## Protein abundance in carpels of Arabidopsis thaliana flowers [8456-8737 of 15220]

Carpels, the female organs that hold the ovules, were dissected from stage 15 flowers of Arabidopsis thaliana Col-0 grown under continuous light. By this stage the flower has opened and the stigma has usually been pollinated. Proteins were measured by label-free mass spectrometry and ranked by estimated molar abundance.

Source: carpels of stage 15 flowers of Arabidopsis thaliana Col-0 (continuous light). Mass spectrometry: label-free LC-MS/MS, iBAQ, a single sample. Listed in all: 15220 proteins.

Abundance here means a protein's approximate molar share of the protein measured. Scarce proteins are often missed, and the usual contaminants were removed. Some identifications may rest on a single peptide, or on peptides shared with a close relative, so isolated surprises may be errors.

- ndhI, NAD(P)H-quinone oxidoreductase subunit I, chloroplastic [5.8 ppm]
- GDPD2, Glycerophosphodiester phosphodiesterase GDPD2 [5.8 ppm]
- At3g49310, Uncharacterized protein At3g49310 [5.8 ppm]
- DIR2, Dirigent protein 2 [5.8 ppm]
- SUVR3, Histone-lysine N-methyltransferase SUVR3 [5.8 ppm]
- STR10, Rhodanese-like domain-containing protein 10 [5.8 ppm]
- At2g37510, RNA-binding (RRM/RBD/RNP motifs) family protein [5.8 ppm]
- At3g60260, (thale cress) hypothetical protein [5.8 ppm]
- AUG1, AUGMIN subunit 1 [5.8 ppm]
- SCO2, Protein disulfide-isomerase SCO2 [5.8 ppm]
- MSH1, DNA mismatch repair protein MSH1, mitochondrial [5.8 ppm]
- At1g64850, At1g64850/F13O11_15 [5.8 ppm]
- At3g52250, Uncharacterized protein At3g52250 [5.8 ppm]
- At2g04740, BTB/POZ domain-containing protein At2g04740 [5.8 ppm]
- At4g10360, AT4G10360 protein [5.8 ppm]
- At3g07790, (thale cress) hypothetical protein [5.8 ppm]
- MLN51, Protein MLN51 homolog [5.8 ppm]
- RPL35AD, Large ribosomal subunit protein eL33x [5.8 ppm]
- At2g22270, Hematological/neurological-like protein [5.8 ppm]
- AAE2, Isovalerate--CoA ligase AAE2 [5.8 ppm]
- At5g24060, Pentatricopeptide repeat (PPR) superfamily protein [5.8 ppm]
- PUX2, Plant UBX domain-containing protein 2 [5.8 ppm]
- At3g58690, Protein kinase superfamily protein [5.8 ppm]
- ABCB6, ABC transporter B family member 6 [5.8 ppm]
- At2g21640, Marker for oxidative stress response protein [5.8 ppm]
- PAP9, Probable plastid-lipid-associated protein 9, chloroplastic [5.8 ppm]
- CYP82G1, Dimethylnonatriene synthase [5.8 ppm]
- At5g62550, Microtubule-associated futsch-like protein [5.8 ppm]
- NTMC2T6.1, C2 domain-containing protein At1g53590 [5.8 ppm]
- MAIL3, Serine/threonine-protein phosphatase 7 long form homolog [5.8 ppm]
- VPS3, Vacuolar sorting protein 3 [5.8 ppm]
- At3g59490, Uncharacterized protein [5.8 ppm]
- GINT1, Glucosamine inositolphosphorylceramide transferase 1 [5.8 ppm]
- NET2D, Protein NETWORKED 2D [5.8 ppm]
- AT1G75640 [5.8 ppm]
- SCPL41, Serine carboxypeptidase-like 41 [5.8 ppm]
- At4g24090, Uncharacterized protein AT4g24090 [5.8 ppm]
- JMJ26, Lysine-specific demethylase JMJ26 [5.8 ppm]
- At3g49320, Metal-dependent protein hydrolase [5.8 ppm]
- MND1, Meiotic nuclear division protein 1 homolog [5.8 ppm]
- At1g17410, Probable nucleoside diphosphate kinase 5 [5.8 ppm]
- FLA12, Fasciclin-like arabinogalactan protein 12 [5.8 ppm]
- At3g62450, (thale cress) hypothetical protein [5.8 ppm]
- At5g44410, Berberine bridge enzyme-like 27 [5.8 ppm]
- At1g47450, Prolamin-like protein (DUF784) [5.8 ppm]
- AT5G51260 [5.8 ppm]
- SRK2B, Serine/threonine-protein kinase SRK2B [5.8 ppm]
- At5g58730, Inositol 3-kinase [5.8 ppm]
- HIPP03, Heavy metal-associated isoprenylated plant protein 3 [5.8 ppm]
- SAC3B, SAC3 family protein B [5.8 ppm]
- WAPL1, Wings apart-like protein 1 [5.8 ppm]
- AT5G55900 [5.8 ppm]
- At3g27050, AT3g27050/MOJ10_14 [5.8 ppm]
- ELF4, Protein EARLY FLOWERING 4 [5.7 ppm]
- APUM3, Pumilio homolog 3 [5.7 ppm]
- At5g08500, Transmembrane CLPTM1 family protein [5.7 ppm]
- At3g26730, RING/U-box superfamily protein [5.7 ppm]
- At3g57930, (thale cress) hypothetical protein [5.7 ppm]
- ABCE1, ABC transporter E family member 1 [5.7 ppm]
- RPA1D, Replication protein A 70 kDa DNA-binding subunit D [5.7 ppm]
- LSD1, Protein LSD1 [5.7 ppm]
- At1g78780, Pathogenesis-related family protein [5.7 ppm]
- At4g18372, Small nuclear ribonucleoprotein family protein [5.7 ppm]
- PERK15, Proline-rich receptor-like protein kinase PERK15 [5.7 ppm]
- AT5G11850 [5.7 ppm]
- At3g62920, (thale cress) hypothetical protein [5.7 ppm]
- CYP81F1, Cytochrome P450 81F1 [5.7 ppm]
- At4g10930, Uncharacterized protein At4g10930 [5.7 ppm]
- MRL7L, Thioredoxin-like fold domain-containing protein MRL7L, chloroplastic [5.7 ppm]
- LCR1, Defensin-like protein 147 [5.7 ppm]
- PAPS4, Nuclear poly(A) polymerase 4 [5.7 ppm]
- TIP4-1, Aquaporin TIP4-1 [5.7 ppm]
- At1g06470, Probable sugar phosphate/phosphate translocator At1g06470 [5.7 ppm]
- BSMT1, Salicylate/benzoate carboxyl methyltransferase [5.7 ppm]
- MED22B, Mediator of RNA polymerase II transcription subunit 22b [5.7 ppm]
- HEN4, KH domain-containing protein HEN4 [5.7 ppm]
- B3GALT4, Probable beta-1,3-galactosyltransferase 4 [5.7 ppm]
- At5g52070, Agenet domain-containing protein [5.7 ppm]
- At3g17330, YTH domain-containing family protein [5.7 ppm]
- At2g29580, Zinc finger CCCH domain-containing protein 25 [5.7 ppm]
- At3g02060, ATP-dependent DNA helicase At3g02060, chloroplastic [5.7 ppm]
- UBC20, Ubiquitin-conjugating enzyme E2 20 [5.7 ppm]
- At5g13310, (thale cress) hypothetical protein [5.7 ppm]
- At5g65650, Uncharacterized protein [5.7 ppm]
- TOM2AH1, Tetraspanin-20 [5.7 ppm]
- At4g27980, Trichohyalin-like protein (DUF3444) [5.7 ppm]
- SR1IP1, BTB/POZ domain-containing protein SR1IP1 [5.7 ppm]
- At2g17705, MsrB domain-containing protein [5.7 ppm]
- GLIP6, GDSL esterase/lipase 6 [5.7 ppm]
- SUVR1, Probable inactive histone-lysine N-methyltransferase SUVR1 [5.7 ppm]
- At3g01328, ECA1-like gametogenesis related family protein [5.7 ppm]
- At2g01610, Pectinesterase inhibitor domain-containing protein [5.7 ppm]
- BRIZ1, BRAP2 RING ZnF UBP domain-containing protein 1 [5.7 ppm]
- At4g12300, Cytochrome P450 [5.7 ppm]
- AT5G47020 [5.7 ppm]
- PAT23, Probable protein S-acyltransferase 23 [5.7 ppm]
- BEL1, Homeobox protein BEL1 homolog [5.7 ppm]
- GAF1, Protein GAMETOPHYTE DEFECTIVE 1 [5.7 ppm]
- ndhH, NAD(P)H-quinone oxidoreductase subunit H, chloroplastic [5.7 ppm]
- At1g28510, (thale cress) hypothetical protein [5.7 ppm]
- MAX2, F-box protein MAX2 [5.7 ppm]
- At3g09850, G-patch domain-containing protein [5.7 ppm]
- At1g31410, Uncharacterized protein At1g31410 [5.6 ppm]
- CSY1, Citrate synthase 1, peroxisomal [5.6 ppm]
- CGF2, Chloroplast protein FOR GROWTH AND FERTILITY 2 [5.6 ppm]
- At4g27380, AT4g27380/M4I22_190 [5.6 ppm]
- At5g23610, PTC1-like winged helix-turn-helix domain-containing protein [5.6 ppm]
- BGAL7, Beta-galactosidase 7 [5.6 ppm]
- SMO2-1, Methylsterol monooxygenase 2-1 [5.6 ppm]
- KIN7E, Kinesin-like protein KIN-7E [5.6 ppm]
- ALKBH10B, RNA demethylase ALKBH10B [5.6 ppm]
- UBP9, Ubiquitin carboxyl-terminal hydrolase 9 [5.6 ppm]
- CSLC6, Probable xyloglucan glycosyltransferase 6 [5.6 ppm]
- MED12, Mediator of RNA polymerase II transcription subunit 12 [5.6 ppm]
- KMS2, Vacuole membrane protein KMS2 [5.6 ppm]
- ndhF, NAD(P)H-quinone oxidoreductase subunit 5, chloroplastic [5.6 ppm]
- At5g55450, (thale cress) hypothetical protein [5.6 ppm]
- At5g01230, Putative tRNA (cytidine(32)/guanosine(34)-2'-O)-methyltransferase [5.6 ppm]
- SP1L3, Protein SPIRAL1-like 3 [5.6 ppm]
- At5g19960, Glycine-rich RNA-binding protein, putative [5.6 ppm]
- At5g35970, AT5G35970 protein [5.6 ppm]
- MEKK1, Mitogen-activated protein kinase kinase kinase 1 [5.6 ppm]
- At5g08270, C5orf35 [5.6 ppm]
- AHA8, ATPase 8, plasma membrane-type [5.6 ppm]
- At3g45090, P-loop NTPase domain-containing protein LPA1 homolog 2 [5.6 ppm]
- ARI7, Probable E3 ubiquitin-protein ligase ARI7 [5.6 ppm]
- PIE1, Protein PHOTOPERIOD-INDEPENDENT EARLY FLOWERING 1 [5.6 ppm]
- PRP4, Proline-rich protein 4 [5.6 ppm]
- MPK2, Mitogen-activated protein kinase 2 [5.6 ppm]
- RGS1, Regulator of G-protein signaling 1 [5.6 ppm]
- At2g16880, Pentatricopeptide repeat-containing protein At2g16880 [5.6 ppm]
- POT7, Potassium transporter 7 [5.6 ppm]
- At2g01755, DUF7734 domain-containing protein [5.6 ppm]
- ADT4, Arogenate dehydratase 4, chloroplastic [5.6 ppm]
- PCMP-H90, Pentatricopeptide repeat-containing protein At5g13270, chloroplastic [5.6 ppm]
- APUM4, Pumilio homolog 4 [5.6 ppm]
- DOF1.7, Dof zinc finger protein DOF1.7 [5.6 ppm]
- At4g09150, T-complex protein 11 [5.6 ppm]
- LTPG7, Non-specific lipid transfer protein GPI-anchored 7 [5.6 ppm]
- PAL4, Phenylalanine ammonia-lyase 4 [5.6 ppm]
- ASHH1, Histone-lysine N-methyltransferase ASHH1 [5.6 ppm]
- At4g39490, Cytochrome P450-like protein [5.6 ppm]
- At4g24100, Protein kinase domain-containing protein [5.6 ppm]
- At1g64890, Probable folate-biopterin transporter 7 [5.6 ppm]
- At2g26810, Methyltransferase family protein [5.6 ppm]
- PLM, Protein PHLOEM UNLOADING MODULATOR [5.6 ppm]
- At3g10290, Probable sugar phosphate/phosphate translocator At3g10290 [5.6 ppm]
- At2g27090, At2g27090 [5.6 ppm]
- At2g39855, Uncharacterized protein [5.6 ppm]
- AT1G67510 [5.6 ppm]
- ESV1, Protein EARLY STARVATION 1, chloroplastic [5.6 ppm]
- At3g50020, Serine protease inhibitor, potato inhibitor I-type family protein [5.6 ppm]
- NCS6, Cytoplasmic tRNA 2-thiolation protein 1 [5.6 ppm]
- At4g25610, C2H2-type domain-containing protein [5.6 ppm]
- ARI5, Probable E3 ubiquitin-protein ligase ARI5 [5.6 ppm]
- At1g15060, Alpha/beta hydrolase family protein [5.5 ppm]
- ATOBGM, Probable GTP-binding protein OBGM, mitochondrial [5.5 ppm]
- APC6, Anaphase-promoting complex subunit 6 [5.5 ppm]
- At1g19600, At1g19600 [5.5 ppm]
- TFB2, General transcription and DNA repair factor IIH subunit TFB2 [5.5 ppm]
- FLA9, Fasciclin-like arabinogalactan protein 9 [5.5 ppm]
- FCA, Flowering time control protein FCA [5.5 ppm]
- At5g19900, PRLI-interacting factor A [5.5 ppm]
- At1g53040, tRNA (Met) cytidine acetyltransferase, putative (DUF616) [5.5 ppm]
- At2g41020, Polyglutamine-binding protein 1 [5.5 ppm]
- DPL1, Sphingosine-1-phosphate lyase [5.5 ppm]
- At4g26390, Probable pyruvate kinase, cytosolic isozyme [5.5 ppm]
- CHI, Endochitinase CHI [5.5 ppm]
- At3g29010, BPL/LPL catalytic domain-containing protein [5.5 ppm]
- At5g66150, Probable alpha-mannosidase At5g66150 [5.5 ppm]
- ORP2A, Oxysterol-binding protein-related protein 2A [5.5 ppm]
- SCAB1, Stomatal closure-related actin-binding protein 1 [5.5 ppm]
- AT5G23950 [5.5 ppm]
- At5g48800, BTB/POZ domain-containing protein At5g48800 [5.5 ppm]
- At1g28150, UPF0426 protein At1g28150, chloroplastic [5.5 ppm]
- At2g40090, Putative ABC1 protein At2g40090 [5.5 ppm]
- FLP2, Flowering-promoting factor 1-like protein 2 [5.5 ppm]
- AT5G04480 [5.5 ppm]
- AMSH1, AMSH-like ubiquitin thioesterase 1 [5.5 ppm]
- At5g12100, Pentatricopeptide repeat-containing protein At5g12100, mitochondrial [5.5 ppm]
- At4g29780, Nuclease [5.5 ppm]
- CBSDUF7, DUF21 domain-containing protein At1g47330 [5.5 ppm]
- At2g19790, AP-4 complex subunit sigma [5.5 ppm]
- SQE1, Squalene epoxidase 1 [5.5 ppm]
- FLX, Protein FLC EXPRESSOR [5.5 ppm]
- CSLC5, Probable xyloglucan glycosyltransferase 5 [5.5 ppm]
- IRX12, Laccase-4 [5.5 ppm]
- At2g42320, Uncharacterized protein At2g42320 [5.5 ppm]
- FBX14, F-box protein FBX14 [5.5 ppm]
- BGLU10, Beta-glucosidase 10 [5.5 ppm]
- At1g09440, non-specific serine/threonine protein kinase [5.5 ppm]
- MIOX5, Inositol oxygenase 5 [5.5 ppm]
- At1g16560, Post-GPI attachment to proteins factor 3 [5.5 ppm]
- At1g67410, Exostosin family protein [5.5 ppm]
- At1g31020, Thioredoxin O2, mitochondrial [5.5 ppm]
- B1L, Protein BYPASS1-LIKE [5.5 ppm]
- RING1A, Putative E3 ubiquitin-protein ligase RING1a [5.5 ppm]
- SCC4, Sister chromatid cohesion protein SCC4 [5.5 ppm]
- At2g35540, J domain-containing protein [5.5 ppm]
- RPS19B, Small ribosomal subunit protein eS19y [5.5 ppm]
- SRK2H, Serine/threonine-protein kinase SRK2H [5.5 ppm]
- At5g57610, Protein kinase domain-containing protein [5.5 ppm]
- sks3 [5.5 ppm]
- RH1, DEAD-box ATP-dependent RNA helicase 1 [5.5 ppm]
- SWC2, SWR1 complex subunit 2 [5.5 ppm]
- At4g35140, Transducin/WD40 repeat-like superfamily protein [5.5 ppm]
- At3g58630, Sequence-specific DNA binding transcription factor [5.5 ppm]
- At1g04830, Ypt/Rab-GAP domain of gyp1p superfamily protein [5.5 ppm]
- BASS6, Probable sodium/metabolite cotransporter BASS6, chloroplastic [5.4 ppm]
- At2g20920, (thale cress) hypothetical protein [5.4 ppm]
- At1g63430, Probable LRR receptor-like serine/threonine-protein kinase At1g63430 [5.4 ppm]
- ADF1, Actin-depolymerizing factor 1 [5.4 ppm]
- SOT12, Cytosolic sulfotransferase 12 [5.4 ppm]
- NFXL2, NF-X1-type zinc finger protein NFXL2 [5.4 ppm]
- At3g52040, (thale cress) hypothetical protein [5.4 ppm]
- TBL42, Protein trichome birefringence-like 42 [5.4 ppm]
- At4g35750, AT4G35750 protein [5.4 ppm]
- At3g21290, (thale cress) hypothetical protein [5.4 ppm]
- At4g32105, (thale cress) hypothetical protein [5.4 ppm]
- At5g57830, (thale cress) hypothetical protein [5.4 ppm]
- At4g36190, At4g36190 [5.4 ppm]
- PSI1, Protein PSK SIMULATOR 1 [5.4 ppm]
- At3g05940, At3g05940 [5.4 ppm]
- EX1, Protein EXECUTER 1, chloroplastic [5.4 ppm]
- RABA2B, Ras-related protein RABA2b [5.4 ppm]
- SCRL24, Putative defensin-like protein 230 [5.4 ppm]
- SKI3, Tetratricopeptide repeat protein SKI3 [5.4 ppm]
- WRKY39, Probable WRKY transcription factor 39 [5.4 ppm]
- APY7, Probable apyrase 7 [5.4 ppm]
- ATP6-1, ATP synthase subunit a-1 [5.4 ppm]
- At5g47800, BTB/POZ domain-containing protein At5g47800 [5.4 ppm]
- EMB2750, Pentatricopeptide repeat-containing protein At3g06430, chloroplastic [5.4 ppm]
- PCMP-E1, Pentatricopeptide repeat-containing protein At5g59600 [5.4 ppm]
- CYP86A2, Cytochrome P450 86A2 [5.4 ppm]
- SEC16B, Protein transport protein SEC16B homolog [5.4 ppm]
- LIG4, DNA ligase 4 [5.4 ppm]
- SAT2, Serine acetyltransferase 2 [5.4 ppm]
- At1g69680, (thale cress) hypothetical protein [5.4 ppm]
- SCPL38, Serine carboxypeptidase-like 38 [5.4 ppm]
- LYK3, LysM domain receptor-like kinase 3 [5.4 ppm]
- ITN1, Ankyrin repeat-containing protein ITN1 [5.4 ppm]
- RDR2, RNA-dependent RNA polymerase 2 [5.4 ppm]
- At1g47840, Hexokinase-like 1 protein [5.4 ppm]
- SAC4, Phosphoinositide phosphatase SAC4 [5.4 ppm]
- NTH2, Endonuclease III homolog 2, chloroplastic [5.4 ppm]
- KTN80.2, Katanin p80 WD40 repeat-containing subunit B1 homolog KTN80.2 [5.4 ppm]
- At1g75230, DNA glycosylase superfamily protein [5.4 ppm]
- At5g63170, GDSL esterase/lipase At5g63170 [5.4 ppm]
- DTX33, Protein DETOXIFICATION 33 [5.4 ppm]
- AT5G54100 [5.4 ppm]
- EAF1A, Chromatin modification-related protein EAF1 A [5.4 ppm]
- AT5G59830 [5.4 ppm]
- At1g27750, Ubiquitin system component Cue protein [5.4 ppm]
- BIM3, Transcription factor BIM3 [5.4 ppm]
- 4CLL8, 4-coumarate--CoA ligase-like 8 [5.4 ppm]
- At5g56910, Cystatin/monellin superfamily protein [5.4 ppm]
- At3g20650, mRNA cap guanine-N(7) methyltransferase 1 [5.4 ppm]
- At3g04760, Pentatricopeptide repeat-containing protein At3g04760, chloroplastic [5.4 ppm]
- FOLB1, Dihydroneopterin aldolase 1 [5.3 ppm]
- AERO1, Endoplasmic reticulum oxidoreductin-1 [5.3 ppm]
- NTAQ1, Protein N-terminal glutamine amidohydrolase [5.3 ppm]
- At3g20040, Hexokinase-4 [5.3 ppm]
- ORRM6, Organelle RRM domain-containing protein 6, chloroplastic [5.3 ppm]
- FAO1, Long-chain-alcohol oxidase FAO1 [5.3 ppm]
- At5g18750, J domain-containing protein [5.3 ppm]
- LYK5, Protein LYK5 [5.3 ppm]
- At1g26470, Uncharacterized protein At1g26470 [5.3 ppm]
- At1g66180, Peptidase A1 domain-containing protein [5.3 ppm]
- At1g05960, ARM repeat superfamily protein [5.3 ppm]
- BAM7, Beta-amylase 7 [5.3 ppm]
- At3g48470, Uncharacterized protein [5.3 ppm]
- ARID1, AT-rich interactive domain-containing protein 1 [5.3 ppm]
- BBX19, B-box zinc finger protein 19 [5.3 ppm]
- RBL19, Rhomboid-like protein 19 [5.3 ppm]
- SAP1, Zinc finger A20 and AN1 domain-containing stress-associated protein 1 [5.3 ppm]
- At4g39110, Probable receptor-like protein kinase At4g39110 [5.3 ppm]
- At2g33585, Subtilisin-like protease [5.3 ppm]
- At1g61960, Mitochondrial transcription termination factor family protein [5.3 ppm]
- CXE16, Probable carboxylesterase 16 [5.3 ppm]
- VSR6, Vacuolar-sorting receptor 6 [5.3 ppm]
- At3g27325, GPI inositol-deacylase [5.3 ppm]
- At1g22910, RNA-binding (RRM/RBD/RNP motifs) family protein [5.3 ppm]